Polar metabolites detected in shoots of Lotus japonicus Gifu B-129 under control conditions

Gifu B-129 is the reference accession of the model legume Lotus japonicus. Whole shoots were collected from vegetative, non-nodulated plants grown for 32 days, first on agar and then in soil, without added NaCl. Polar extracts were derivatized and profiled by gas chromatography–mass spectrometry.

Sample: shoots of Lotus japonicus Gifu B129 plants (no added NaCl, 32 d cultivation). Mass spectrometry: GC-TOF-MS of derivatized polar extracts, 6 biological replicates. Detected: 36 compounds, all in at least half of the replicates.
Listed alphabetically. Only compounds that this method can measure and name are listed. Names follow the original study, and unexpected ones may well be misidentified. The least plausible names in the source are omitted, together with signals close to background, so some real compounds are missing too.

2-Isopropylmalic acid; 4-Hydroxybenzoic acid: seen in 5 of 6; 4-Hydroxycinnamic acid; 4-O-Methyl-myo-inositol; Alanine; Ascorbic acid; Azelaic acid; beta-Alanine; Citramalic acid; Dehydroascorbic acid; Erythritol; Ferulic acid: seen in 5 of 6; Fructose; Fumaric acid; Galactinol; Galactonic acid; Glucaric acid; Gluconolactone; Glucose; Glutamic acid; Glyceric acid; Glycerophosphoglycerol; Gulonic acid; Malonic acid; Maltose: seen in 3 of 6; Methyl glucoside; myo-Inositol; Orotic acid.
Phosphate; Pinitol; Serine; Spermidine: seen in 3 of 6; Succinic acid; Sucrose; Threonine; Trehalose.

The metabolites span sugars, sugar alcohols, amino acids, organic acids and phenolic acids. Among them are galactinol, the precursor of raffinose-family oligosaccharides, and the methylated inositols pinitol and 4-O-methyl-myo-inositol.